2'-Deoxyinosine 5'-monophosphate

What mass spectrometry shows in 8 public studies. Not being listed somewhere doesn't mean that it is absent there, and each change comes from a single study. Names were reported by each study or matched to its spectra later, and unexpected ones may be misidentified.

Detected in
  mycelium (Aspergillus fumigatus) — 1 study
  coelomic fluid (Azumapecten farreri) — 1 study
  brain (Eleutheronema tetradactylum) — 1 study
  HCCLM3 cells (Homo sapiens) — 1 study
  HCT116 cells (Homo sapiens) — 1 study
  HepG2 cells (Homo sapiens) — 1 study
  cultured cells (Komagataella phaffii) — 1 study
  cultured cells (Staphylococcus aureus) — 1 study